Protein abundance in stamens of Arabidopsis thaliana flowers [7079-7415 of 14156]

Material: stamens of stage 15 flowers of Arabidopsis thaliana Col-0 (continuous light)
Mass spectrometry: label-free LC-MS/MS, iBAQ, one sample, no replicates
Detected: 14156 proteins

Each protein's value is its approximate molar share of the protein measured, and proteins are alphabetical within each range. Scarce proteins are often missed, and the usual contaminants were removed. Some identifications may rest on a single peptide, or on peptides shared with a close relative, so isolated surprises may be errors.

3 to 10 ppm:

| Gene name | Accession | Protein |
| --- | --- | --- |
| AAA1 | Q9SEX2 | Katanin p60 ATPase-containing subunit A1 |
| AAP19-2 | O23685 | AP-1 complex subunit sigma-2 |
| ABCB26 | Q8RY46 | ABC transporter B family member 26, chloroplastic |
| ABCB6 | Q8LPT1 | ABC transporter B family member 6 |
| ABCG37 | Q9LFH0 | ABC transporter G family member 37 |
| ABCG9 | Q9SZR9 | ABC transporter G family member 9 |
| AGD4 | Q9SMX5 | ADP-ribosylation factor GTPase-activating protein AGD4 |
| AGL65 | Q7X9I0 | Agamous-like MADS-box protein AGL65 |
| AGL66 | Q1PFC2 | Agamous-like MADS-box protein AGL66 |
| AHL5 | Q8GXB3 | AT-hook motif nuclear-localized protein 5 |
| AL2 | Q9SRM4 | PHD finger protein ALFIN-LIKE 2 |
| ALMT4 | Q9C6L8 | Aluminum-activated malate transporter 4 |
| APR3 | P92980 | 5'-adenylylsulfate reductase 3, chloroplastic |
| ARI5 | Q8L829 | Probable E3 ubiquitin-protein ligase ARI5 |
| ARP9 | Q9LSW2 | Actin-related protein 9 |
| At1g01770 | AT1G01770 | Propionyl-CoA carboxylase |
| At1g02180 | AT1G02180 | Ferredoxin-like protein |
| At1g02190 | F4HVX7 | Protein CER1-like 1 |
| At1g02960 | AT1G02960 | Kinetochore protein |
| At1g03250 | AT1G03250 | R3H domain protein |
| At1g04200 | AT1G04200 | Dymeclin |
| At1g06010 | AT1G06010 | Basic leucine zipper/W2 domain protein |
| At1g06030 | Q9LNE3 | Probable fructokinase-2 |
| At1g06050 | AT1G06050 | Protein ENHANCED DISEASE RESISTANCE 2 C-terminal domain-containing protein |
| At1g06200 | AT1G06200 | Peptidase S24/S26A/S26B/S26C family protein |
| At1g06720 | AT1G06720 | P-loop containing nucleoside triphosphate hydrolases superfamily protein |
| At1g07970 | AT1G07970 | Cytochrome B561, amino-terminal protein |
| At1g10740 | AT1G10740 | Alpha/beta-Hydrolases superfamily protein |
| At1g11040 | AT1G11040 | DNAJ chaperone C-terminal domain-containing protein |
| At1g12760 | Q9LN71 | E3 ubiquitin-protein ligase At1g12760 |
| At1g14910 | P94017 | Putative clathrin assembly protein At1g14910 |
| At1g15410 | AT1G15410 | Uncharacterized protein At1g15410 |
| At1g17220 | Q9SHI1 | Translation initiation factor IF-2, chloroplastic |
| At1g21090 | AT1G21090 | (thale cress) hypothetical protein |
| At1g23180 | AT1G23180 | ARM repeat superfamily protein |
| At1g23960 | Q8RXM6 | UPF0725 protein At1g23960 |
| At1g26750 | AT1G26750 | Small ribosomal subunit protein mS23 |
| At1g27900 | Q93Y16 | Probable pre-mRNA-splicing factor ATP-dependent RNA helicase DEAH4 |
| At1g29700 | AT1G29700 | (thale cress) hypothetical protein |
| At1g31410 | AT1G31410 | Uncharacterized protein At1g31410 |
| AT1G36390 | AT1G36390 |  |
| At1g48970 | AT1G48970 | Translation initiation factor eIF2B subunit delta |
| At1g49975 | AT1G49975 | AT1G49975 protein |
| At1g55360 | AT1G55360 | Uncharacterized protein At1g55360 |
| At1g58060 | F4I9Q5 | DExH-box ATP-dependent RNA helicase DExH7, chloroplastic |
| At1g58280 | F4IBB2 | Phosphoglycerate mutase-like protein 2 |
| At1g61100 | AT1G61100 | Disease resistance protein (TIR class) |
| At1g62730 | AT1G62730 | At1g62730 |
| At1g62780 | AT1G62780 | Dimethylallyl, adenosine tRNA methylthiotransferase |
| At1g63310 | AT1G63310 | Uncharacterized protein At1g63310 |
| At1g64300 | AT1G64300 | At1g64300/F15H21_13 |
| At1g66080 | AT1G66080 | Uncharacterized protein |
| At1g69680 | AT1G69680 | (thale cress) hypothetical protein |
| At1g72410 | AT1G72410 | COP1-interacting protein-like protein |
| At1g72480 | AT1G72480 | Uncharacterized protein At1g72480 |
| At1g73050 | Q9SSM2 | (R)-mandelonitrile lyase-like |
| At1g73940 | AT1G73940 | (thale cress) hypothetical protein |
| At1g75420 | AT1G75420 | UDP-Glycosyltransferase superfamily protein |
| At1g78915 | AT1G78915 | At1g78915 |
| At1g79540 | Q9SAJ5 | Pentatricopeptide repeat-containing protein At1g79540 |
| At1g80270 | Q9C977 | Pentatricopeptide repeat-containing protein At1g80270, mitochondrial |
| At1g80940 | AT1G80940 | F23A5.30 protein |
| At2g16250 | C0LGK4 | Probable LRR receptor-like serine/threonine-protein kinase At2g16250 |
| At2g18400 | AT2G18400 | Putative ribosomal protein L6 |
| At2g20950 | AT2G20950 | Phospholipase-like protein (PEARLI 4) family protein |
| At2g21290 | Q9SJU8 | Small ribosomal subunit protein bTHXm |
| At2g23945 | AT2G23945 | Eukaryotic aspartyl protease family protein |
| At2g25520 | Q9SKJ7 | Probable sugar phosphate/phosphate translocator At2g25520 |
| At2g27930 | AT2G27930 | PLATZ transcription factor family protein |
| At2g35800 | AT2G35800 | EF-hand domain-containing protein |
| At2g35830 | AT2G35830 | AT2G35830 protein |
| At2g35920 | F4ILR7 | DExH-box ATP-dependent RNA helicase DExH1 |
| At2g36480 | AT2G36480 | Uncharacterized protein At2g36480 |
| At2g36630 | Q8S9J0 | Sulfite exporter TauE/SafE family protein 4 |
| At2g39500 | AT2G39500 | Transmembrane protein |
| At2g39805 | AT2G39805 | Protein YIP |
| At2g40780 | AT2G40780 | Nucleic acid-binding, OB-fold-like protein |
| At2g42690 | Q9SJI7 | Phospholipase A1-IIdelta |
| At2g45590 | O64639 | Receptor-like serine/threonine-protein kinase At2g45590 |
| AT2G45730 | AT2G45730 |  |
| At3g01660 | AT3G01660 | At3g01660 |
| At3g01690 | AT3G01690 | (thale cress) hypothetical protein |
| AT3G01750 | AT3G01750 |  |
| At3g01790 | AT3G01790 | At1g01640 |
| At3g03010 | AT3G03010 | peptidyl-tRNA hydrolase |
| At3g03940 | AT3G03940 | Putative casein kinase |
| At3g04490 | AT3G04490 | Exportin-4 |
| At3g05760 | AT3G05760 | AT3g05760/F10A16_5 |
| At3g06270 | Q7XJ53 | Probable protein phosphatase 2C 35 |
| At3g06340 | AT3G06340 | AT3G06340 protein |
| At3g08860 | Q9SR86 | Alanine--glyoxylate aminotransferase 2 homolog 3, mitochondrial |
| At3g09350 | AT3G09350 | Fes1A |
| At3g09550 | AT3G09550 | Ankyrin repeat family protein |
| At3g11825 | AT3G11825 | Bifunctional inhibitor/plant lipid transfer protein/seed storage helical domain-containing protein |
| At3g13820 | Q9LRW6 | F-box protein At3g13820 |
| AT3G14900 | AT3G14900 |  |
| At3g15680 | AT3G15680 | At3g15680 |
| At3g25640 | AT3G25640 | Protein MIZU-KUSSEI 1 |
| At3g25700 | AT3G25700 | Eukaryotic aspartyl protease family protein |
| At3g27325 | AT3G27325 | GPI inositol-deacylase |
| At3g28050 | Q94JU2 | WAT1-related protein At3g28050 |
| At3g47120 | Q9SD61 | Zinc finger CCCH domain-containing protein 42 |
| At3g51890 | F4J5M9 | Clathrin light chain 3 |
| At3g53470 | AT3G53470 | 2,3-bisphosphoglycerate-independent phosphoglycerate mutase |
| At3g59390 | AT3G59390 | SREBP regulating gene protein |
| At3g61490 | AT3G61490 | Pectin lyase-like superfamily protein |
| At3g62330 | AT3G62330 | Zinc knuckle (CCHC-type) family protein |
| At4g00231 | AT4G00231 | MEE50 |
| At4g00390 | O23063 | Probable transcription factor At4g00390 |
| At4g00893 | Q1G391 | F-box protein At4g00893 |
| At4g06744 | Q8W3M4 | Uncharacterized protein At4g06744 |
| At4g09630 | AT4G09630 | Transmembrane protein (DUF616) |
| At4g12770 | Q0WQ57 | Auxilin-related protein 2 |
| At4g13110 | AT4G13110 | Uncharacterized protein At4g13110 |
| AT4G13680 | AT4G13680 |  |
| At4g14145 | AT4G14145 | At4g14145 |
| At4g17610 | AT4G17610 | tRNA (guanosine(18)-2'-O)-methyltransferase TARBP1 |
| At4g19645 | AT4G19645 | TLC domain-containing protein |
| At4g20040 | AT4G20040 | AT4g20040/F18F4_140 |
| At4g21720 | AT4G21720 | (thale cress) hypothetical protein |
| At4g21895 | AT4G21895 | AT hook motif-containing protein |
| At4g25390 | Q9STJ8 | Receptor-like serine/threonine-protein kinase At4g25390 |
| At4g25660 | AT4G25660 | At4g25660 |
| At4g26160 | Q8LEK4 | Thioredoxin-like 2-1, chloroplastic |
| At4g30780 | AT4G30780 | ATP-dependent DNA helicase |
| At4g31930 | AT4G31930 | Mitochondrial glycoprotein family protein |
| At4g35560 | AT4G35560 | Uncharacterized protein At4g35560 |
| At4g37660 | AT4G37660 | AT4g37660/F19F18_150 |
| At4g38640 | AT4G38640 | Choline transporter-like protein |
| At5g01950 | AT5G01950 | non-specific serine/threonine protein kinase |
| At5g02130 | AT5G02130 | Tetratricopeptide repeat (TPR)-like superfamily protein |
| At5g02430 | AT5G02430 | Transducin/WD40 repeat-like superfamily protein |
| At5g02540 | AT5G02540 | NAD(P)-binding Rossmann-fold superfamily protein |
| AT5G04480 | AT5G04480 |  |
| At5g06220 | AT5G06220 | Uncharacterized protein At5g06220 |
| At5g06440 | AT5G06440 | AT5G06440 protein |
| At5g08500 | AT5G08500 | Transmembrane CLPTM1 family protein |
| At5g08650 | Q9FNM5 | Translation factor GUF1 homolog, chloroplastic |
| At5g09570 | AT5G09570 | (thale cress) hypothetical protein |
| At5g09890 | AT5G09890 | non-specific serine/threonine protein kinase |
| At5g15750 | AT5G15750 | U3 small nucleolar ribonucleoprotein protein IMP3 |
| At5g16010 | AT5G16010 | 3-oxo-5-alpha-steroid 4-dehydrogenase family protein |
| At5g18230 | AT5G18230 | Uncharacterized protein At5g18230 |
| At5g18250 | AT5G18250 | Transmembrane protein |
| At5g22620 | Q9FNJ9 | Probable 2-carboxy-D-arabinitol-1-phosphatase |
| At5g24880 | AT5G24880 | Chromo domain cec-like protein |
| At5g26150 | AT5G26150 | RING-type E3 ubiquitin transferase |
| At5g28910 | AT5G28910 | Alpha-(1,6)-fucosyltransferase |
| AT5G37530 | AT5G37530 |  |
| AT5G43400 | AT5G43400 |  |
| AT5G47620 | AT5G47620 |  |
| At5g48840 | Q9FKB3 | Pantoate--beta-alanine ligase |
| At5g48970 | Q9FI73 | Mitochondrial thiamine diphosphate carrier 2 |
| AT5G50310 | AT5G50310 |  |
| At5g53090 | AT5G53090 | NAD(P)-binding Rossmann-fold superfamily protein |
| At5g54095 | AT5G54095 | Proteoglycan-like protein |
| At5g54855 | AT5G54855 | AT1g27100/T7N9_16 |
| At5g55670 | AT5G55670 | (thale cress) hypothetical protein |
| At5g55960 | AT5G55960 | Transmembrane protein 245 |
| At5g57120 | AT5G57120 | Srp40 C-terminal domain-containing protein |
| At5g58480 | Q9FGH4 | Glucan endo-1,3-beta-glucosidase 9 |
| At5g65290 | AT5G65290 | LMBR1-like membrane protein |
| At5g65910 | AT5G65910 | BSD domain-containing protein |
| ATG101 | F4K265 | Autophagy-related protein 101 |
| ATG13A | Q9SCK0 | Autophagy-related protein 13a |
| ATXR2 | Q5PP37 | Histone-lysine N-methyltransferase ATXR2 |
| AUG5 | Q9FMB4 | AUGMIN subunit 5 |
| AVT6E | Q9M8L9 | Amino acid transporter AVT6E |
| BAT1 | Q9SZ58 | Brassinosteroid-related acyltransferase 1 |
| BGAL2 | Q9LFA6 | Beta-galactosidase 2 |
| BIO3-BIO1 | B0F481 | Bifunctional dethiobiotin synthetase/7,8-diamino-pelargonic acid aminotransferase, mitochondrial |
| BLH1 | Q9SJ56 | BEL1-like homeodomain protein 1 |
| BRIZ2 | O80996 | BRAP2 RING ZnF UBP domain-containing protein 2 |
| BRM | Q6EVK6 | ATP-dependent helicase BRM |
| BSL3 | Q9SHS7 | Serine/threonine-protein phosphatase BSL3 |
| CaMKMT | F4JNX3 | Calmodulin-lysine N-methyltransferase |
| CAT9 | Q9C5D6 | Cationic amino acid transporter 9, chloroplastic |
| CBSDUF3 | Q9ZQR4 | DUF21 domain-containing protein At2g14520 |
| CDC48D | Q9SCN8 | Cell division control protein 48 homolog D |
| CHR12 | F4J9M5 | Probable ATP-dependent DNA helicase CHR12 |
| CINV2 | Q67XD9 | Alkaline/neutral invertase CINV2 |
| CIPK12 | Q9SN43 | CBL-interacting serine/threonine-protein kinase 12 |
| CKL5 | Q9ZUP4 | Casein kinase 1-like protein 5 |
| CKL8 | Q9LSX4 | Casein kinase 1-like protein 8 |
| CML17 | Q9LQN4 | Probable calcium-binding protein CML17 |
| COPT5 | Q93VM8 | Copper transporter 5 |
| COX15 | Q9FKT8 | Heme A synthase COX15 |
| CPSF30 | A9LNK9 | 30-kDa cleavage and polyadenylation specificity factor 30 |
| CRRSP34 | Q9LRK3 | Cysteine-rich repeat secretory protein 34 |
| CRWN2 | Q9SAF6 | Protein CROWDED NUCLEI 2 |
| CTF2B | AT2G29720 |  |
| CXE16 | Q8LED9 | Probable carboxylesterase 16 |
| CXIP4 | Q84Y18 | CAX-interacting protein 4 |
| CYP94D2 | AT3G56630 |  |
| DAPB3 | Q9FJ82 | Dihydrodipicolinate reductase-like protein CRR1, chloroplastic |
| DMR6 | Q9FLV0 | Protein DOWNY MILDEW RESISTANCE 6 |
| DSPTP1B | Q9M8K7 | Dual specificity protein phosphatase 1B |
| DUF2 | F4I8W1 | DUF724 domain-containing protein 2 |
| EAP3 | Q9S7R7 | Protein ENDOPLASMIC RETICULUM-ARRESTED PEN3 |
| EDS1 | Q9SU72 | Protein EDS1 |
| emb1974 | AT3G07060 |  |
| EMB2369 | Q9XEA0 | Leucine--tRNA ligase, chloroplastic/mitochondrial |
| ENODL8 | Q6NLD7 | Early nodulin-like protein 8 |
| EREL1 | F4JTJ2 | PX domain-containing protein EREL1 |
| ESL1 | Q94KE0 | Sugar transporter ESL1 |
| ESP4 | AT5G01400 |  |
| FAD3 | P48623 | Acyl-lipid omega-3 desaturase (cytochrome b5), endoplasmic reticulum |
| FAH1 | O48916 | Dihydroceramide fatty acyl 2-hydroxylase FAH1 |
| FBP1 | Q94BQ5 | Folate-binding protein 1 |
| FEI2 | C0LGL9 | LRR receptor-like serine/threonine-protein kinase FEI 2 |
| FEN1 | O65251 | Flap endonuclease 1 |
| FIM1 | Q7G188 | Fimbrin-1 |
| FLP1 | Q5Q0B3 | Flowering-promoting factor 1-like protein 1 |
| FSD3 | Q9FMX0 | Superoxide dismutase [Fe] 3, chloroplastic |
| GATA25 | Q9LRH6 | GATA transcription factor 25 |
| GATC | F4JV80 | Glutamyl-tRNA(Gln) amidotransferase subunit C, chloroplastic/mitochondrial |
| GAUT5 | Q8RXE1 | Probable galacturonosyltransferase 5 |
| GHS1 | AT3G27160 |  |
| GINT1 | Q84WB7 | Glucosamine inositolphosphorylceramide transferase 1 |
| GPAT8 | Q5XF03 | Probable glycerol-3-phosphate acyltransferase 8 |
| GXM1 | Q6NMK1 | Glucuronoxylan 4-O-methyltransferase 1 |
| HDA14 | Q941D6 | Histone deacetylase 14, chloroplastic |
| HEMA2 | P49294 | Glutamyl-tRNA reductase 2, chloroplastic |
| HHP4 | Q9SZG0 | Heptahelical transmembrane protein 4 |
| HMT-1 | Q9SDL7 | Homocysteine S-methyltransferase 1 |
| HRD1A | Q9LW77 | ERAD-associated E3 ubiquitin-protein ligase HRD1A |
| HVA22I | Q8LE10 | HVA22-like protein i |
| HVA22J | Q8GXE9 | HVA22-like protein j |
| IAN9 | F4HT21 | Immune-associated nucleotide-binding protein 9 |
| IF3-2 | O82234 | Translation initiation factor IF3-2, chloroplastic |
| ILP1 | Q9FNN3 | Transcriptional repressor ILP1 |
| INDH | O49472 | Iron-sulfur protein required for NADH dehydrogenase, mitochondrial |
| INT2 | Q9C757 | Probable inositol transporter 2 |
| KCS5 | Q9C6L5 | 3-ketoacyl-CoA synthase 5 |
| LOX3 | Q9LNR3 | Lipoxygenase 3, chloroplastic |
| LPA1 | Q9SRY4 | Protein LOW PSII ACCUMULATION 1, chloroplastic |
| MAP1D | Q9FV50 | Methionine aminopeptidase 1D, chloroplastic/mitochondrial |
| MCM5 | O80786 | DNA replication licensing factor MCM5 |
| MED6 | F4IXJ7 | Mediator of RNA polymerase II transcription subunit 6 |
| MKP1 | Q9C5S1 | Protein-tyrosine-phosphatase MKP1 |
| MON1 | Q9SKN1 | Vacuolar fusion protein MON1 homolog |
| MRS2-3 | Q9LJN2 | Magnesium transporter MRS2-3 |
| MSRB5 | Q9ZS91 | Peptide methionine sulfoxide reductase B5 |
| MTR4 | Q9XIF2 | DExH-box ATP-dependent RNA helicase DExH9 |
| MYB5 | Q38850 | Transcription repressor MYB5 |
| NAGS1 | Q84JF4 | Probable amino-acid acetyltransferase NAGS1, chloroplastic |
| NCER1 | F4HQM3 | Neutral ceramidase 1 |
| NFYB7 | Q9SIT9 | Nuclear transcription factor Y subunit B-7 |
| NHX4 | Q8S397 | Sodium/hydrogen exchanger 4 |
| NIFU2 | Q93W20 | NifU-like protein 2, chloroplastic |
| NPF2.8 | Q3E8X3 | Protein NRT1/ PTR FAMILY 2.8 |
| NPF5.1 | Q8VZR7 | Protein NRT1/ PTR FAMILY 5.1 |
| OCT6 | Q9SA36 | Organic cation/carnitine transporter 6 |
| OEP24A | Q1H5C9 | Outer envelope pore protein 24A, chloroplastic |
| OFUT29 | Q8LPF8 | O-fucosyltransferase 29 |
| PAL3 | P45725 | Phenylalanine ammonia-lyase 3 |
| PAP11 | O81304 | Probable plastid-lipid-associated protein 11, chloroplastic |
| PAP7 | Q8S341 | Purple acid phosphatase 7 |
| PAPS1 | Q9LMT2 | Nuclear poly(A) polymerase 1 |
| PAT07 | Q0WQK2 | Probable protein S-acyltransferase 7 |
| PBL17 | Q8H1E3 | Probable serine/threonine-protein kinase PBL17 |
| PDF1B | Q9FUZ2 | Peptide deformylase 1B, chloroplastic/mitochondrial |
| PDIL1-5 | A3KPF5 | Protein disulfide isomerase-like 1-5 |
| PER63 | Q9FL16 | Peroxidase 63 |
| PEX6 | Q8RY16 | Peroxisomal ATPase PEX6 |
| PGL1 | Q9LMX8 | Probable 6-phosphogluconolactonase 1 |
| PIP5K4 | Q9M1K2 | Phosphatidylinositol 4-phosphate 5-kinase 4 |
| PME7 | Q9SRX4 | Probable pectinesterase/pectinesterase inhibitor 7 |
| POT11 | O64769 | Potassium transporter 11 |
| PP2A8 | Q9FHE9 | Protein PHLOEM PROTEIN 2-LIKE A8 |
| PPH1 | P49599 | Protein phosphatase 2C 57 |
| PRP40C | Q9LT25 | Pre-mRNA-processing protein 40C |
| PRT1 | Q8LBL5 | E3 ubiquitin-protein ligase PRT1 |
| PRT6 | F4KCC2 | E3 ubiquitin-protein ligase PRT6 |
| PSAT | Q4VCM1 | Phospholipid--sterol O-acyltransferase |
| PSRP6 | Q9FKP0 | Large ribosomal subunit protein cL38 |
| PSS1 | F4HXY7 | CDP-diacylglycerol--serine O-phosphatidyltransferase 1 |
| PTAC10 | F4JF21 | Protein PLASTID TRANSCRIPTIONALLY ACTIVE 10 |
| PUB15 | Q681N2 | U-box domain-containing protein 15 |
| RABH1C | Q9SMR4 | Ras-related protein RABH1c |
| RCF3 | Q8W4B1 | RNA-binding KH domain-containing protein RCF3 |
| RLP19 | Q9ZUK3 | Receptor-like protein 19 |
| RLP54 | F4KHA2 | Receptor-like protein 54 |
| ROPGEF11 | Q9M811 | Rop guanine nucleotide exchange factor 11 |
| rps2 | P56797 | Small ribosomal subunit protein uS2c |
| RRL | Q9FNB2 | Protein RETARDED ROOT GROWTH-LIKE |
| RRP6L2 | A9LLI7 | Protein RRP6-like 2 |
| RRT4 | Q6NQ51 | Rhamnogalacturonan I rhamnosyltransferase 1 |
| RS40 | P92965 | Serine/arginine-rich splicing factor RS40 |
| RUG3 | Q9FJG9 | RCC1 domain-containing protein RUG3, mitochondrial |
| SAT2 | Q8S895 | Serine acetyltransferase 2 |
| SBT2.1 | Q9SA75 | Subtilisin-like protease SBT2.1 |
| SCI1 | Q8GWY0 | Style cell-cycle inhibitor 1 |
| SDIR1 | Q9M2S6 | E3 ubiquitin-protein ligase SDIR1 |
| SERGT1 | Q8VYF9 | Peptidyl serine alpha-galactosyltransferase |
| SIK1 | O24527 | Serine/threonine-protein kinase 1 |
| SKIP1 | Q9FDX1 | F-box protein SKIP1 |
| SKL2 | O82290 | Probable inactive shikimate kinase like 2, chloroplastic |
| SNL5 | Q9XIE1 | Paired amphipathic helix protein Sin3-like 5 |
| SOL1 | Q9M9H7 | Carboxypeptidase SOL1 |
| SPI | F4HZB2 | Protein SPIRRIG |
| SPP3A | Q93WU4 | Probable sucrose-phosphatase 3a |
| SULTR1;3 | Q9FEP7 | Sulfate transporter 1.3 |
| SULTR4;1 | Q9FY46 | Sulfate transporter 4.1, chloroplastic |
| SWEET5 | Q9FM10 | Bidirectional sugar transporter SWEET5 |
| SYD | F4IHS2 | Chromatin structure-remodeling complex protein SYD |
| SYN4 | Q8W1Y0 | Sister chromatid cohesion 1 protein 4 |
| SYP31 | Q9FFK1 | Syntaxin-31 |
| TAF10 | O04173 | Transcription initiation factor TFIID subunit 10 |
| TAF15 | Q9AST1 | Transcription initiation factor TFIID subunit 15 |
| TAF4B | F4K4L7 | Transcription initiation factor TFIID subunit 4b |
| TAR2 | Q94A02 | Tryptophan aminotransferase-related protein 2 |
| TBL37 | O22960 | Protein trichome birefringence-like 37 |
| TFB2 | Q680U9 | General transcription and DNA repair factor IIH subunit TFB2 |
| TFIIB2 | Q9SS44 | Transcription initiation factor IIB-2 |
| TGA6 | Q39140 | Transcription factor TGA6 |
| THH1 | Q948R8 | Protein TOM THREE HOMOLOG 1 |
| THO2 | F4IAT2 | THO complex subunit 2 |
| THO5B | F4K4J0 | THO complex subunit 5B |
| TIM22-3 | Q6NKU9 | Mitochondrial import inner membrane translocase subunit TIM22-3 |
| TON1A | Q9FQ25 | Protein TONNEAU 1a |
| TOPP4 | P48484 | Serine/threonine-protein phosphatase PP1 isozyme 4 |
| TOPP5 | P48485 | Serine/threonine-protein phosphatase PP1 isozyme 5 |
| TPPG | Q9SUW0 | Probable trehalose-phosphate phosphatase G |
| TPS5 | O23617 | Alpha,alpha-trehalose-phosphate synthase [UDP-forming] 5 |
| TSBtype2 | AT5G38530 |  |
| TUBA6 | P29511 | Tubulin alpha-6 chain |
| UBC34 | Q9SHI7 | Ubiquitin-conjugating enzyme E2 34 |
| UBC35 | Q94A97 | Ubiquitin-conjugating enzyme E2 35 |
| UGT74F2 | O22822 | UDP-glycosyltransferase 74F2 |
| UGT76E11 | Q9SNB1 | UDP-glycosyltransferase 76E11 |
| UTR5B | Q6NMB6 | UDP-galactose/UDP-glucose transporter 5B |
| VSR3 | O80977 | Vacuolar-sorting receptor 3 |
| VTL1 | Q9LPU9 | Vacuolar iron transporter homolog 1 |
| WNK1 | Q9CAV6 | Serine/threonine-protein kinase WNK1 |
| WRKY4 | Q9XI90 | Probable WRKY transcription factor 4 |
| XI-1 | Q39160 | Myosin-5 |